Serum lipids in moderate versus mild COVID-19 in hospitalized patients

Serum was collected from hospitalized COVID-19 patients in Naples, Italy, and graded on a seven-point clinical ordinal scale. Moderate cases are compared here with mild ones. Lipids and related metabolites were quantified with a targeted kit using flow-injection tandem mass spectrometry. This method reports lipid species by class and summed or partially resolved chain composition, not exact structures.

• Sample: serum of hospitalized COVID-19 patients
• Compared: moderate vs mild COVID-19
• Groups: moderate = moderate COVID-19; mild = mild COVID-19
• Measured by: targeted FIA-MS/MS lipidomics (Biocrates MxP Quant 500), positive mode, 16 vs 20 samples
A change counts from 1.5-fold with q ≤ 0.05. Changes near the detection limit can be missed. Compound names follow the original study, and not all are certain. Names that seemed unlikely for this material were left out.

Of 408 compounds compared, 6 were higher and 17 lower in “moderate” than in “mild”.

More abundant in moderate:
• Cer 18:1;O2/18:0  1.7×
• Cer 18:1;O2/24:1  1.6×
• TG 20:4_36:2  1.6×
• TG 22:4_34:2  1.6×
• TG 20:4_36:3  1.6×
• DG 18:1_18:1  1.5×

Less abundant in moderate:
• PC 32:2  2.3×
• CE 20:1  2.2×
• CE 20:0  2×
• PC O-34:3  1.9×
• PC 36:0  1.9×
• HexCer 18:1;O2/22:0  1.8×
• HexCer 18:1;O2/23:0  1.8×
• HexCer 18:1;O2/24:0  1.8×
• LPC 18:2  1.7×
• PC 38:1  1.7×
• CE 14:0  1.7×
• HexCer 18:2;O2/22:0  1.7×
• HexCer 18:2;O2/24:0  1.7×
• PC 36:6  1.7×
• PC 34:4  1.6×
• PC O-34:2  1.6×
• PC O-36:3  1.6×

Two ceramides, and several triglycerides carrying arachidonoyl or adrenoyl chains, are higher in moderate cases. Cholesteryl esters, hexosylceramides with very-long chains, ether-linked and other phosphatidylcholines, and LPC 18:2 are lower. Patients differing in severity may also differ in age, sex, nutrition and treatment, all of which affect serum lipids.